Metabolite differences between mouse induced renal tubular epithelial cells and their parent embryonic fibroblasts

Mouse embryonic fibroblasts were directly reprogrammed into induced renal tubular epithelial cells (iRECs) by lentiviral expression of Hnf1b, Hnf4a, Emx2 and Pax8, and reporter-positive cells were sorted and expanded. Both cell types were grown untreated in the same high-glucose DMEM with fetal serum and compared by untargeted gas chromatography-mass spectrometry of cell extracts.

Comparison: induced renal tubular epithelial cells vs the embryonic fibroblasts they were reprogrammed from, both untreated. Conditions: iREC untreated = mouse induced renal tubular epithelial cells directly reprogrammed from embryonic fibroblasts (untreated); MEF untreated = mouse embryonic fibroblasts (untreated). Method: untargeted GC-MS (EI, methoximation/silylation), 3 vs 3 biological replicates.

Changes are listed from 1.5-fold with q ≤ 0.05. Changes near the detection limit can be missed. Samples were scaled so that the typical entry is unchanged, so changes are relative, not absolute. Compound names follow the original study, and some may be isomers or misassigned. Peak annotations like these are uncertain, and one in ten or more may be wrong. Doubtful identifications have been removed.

Of 61 compounds tested, 8 were higher and 6 lower in “iREC untreated” than in “MEF untreated”.

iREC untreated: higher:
Glycerol 1-phosphate: 9.9x, 3/3 agree; Putrescine: 4.2x, 3/3 agree; 3-Methyl-2-oxobutanoic acid: 4.1x, 2/2 agree; Sorbitol: 3.7x, 3/3 agree; beta-Alanine: 3.5x, 3/3 agree; Creatinine: 2.9x, 3/3 agree; Glucose 6-phosphate: 2.3x, 3/3 agree; Malic acid: 1.8x, 3/3 agree.

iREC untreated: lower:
Phosphoethanolamine: 22x, 3/3 agree; Aspartic acid: 4.9x, 3/3 agree; myo-Inositol: 3x, 3/3 agree; Cholesterol: 2.4x, 3/3 agree; Gluconic acid: 1.7x, 3/3 agree.

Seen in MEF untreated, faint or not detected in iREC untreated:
N-Acetylneuraminic acid: 3/3 replicates.

Glycerol 1-phosphate and the osmolyte sorbitol are higher in iRECs, as are putrescine and creatinine, whereas phosphoethanolamine is much lower and N-acetylneuraminic acid was not detected in them. myo-Inositol, another osmolyte, is lower in iRECs, so the two osmolytes move in opposite directions. The reprogrammed cells were sorted and expanded as a population, so differences may partly reflect culture history as well as cell identity. The three replicates per group are parallel cultures of one cell line, so they do not capture variation between independently derived lines.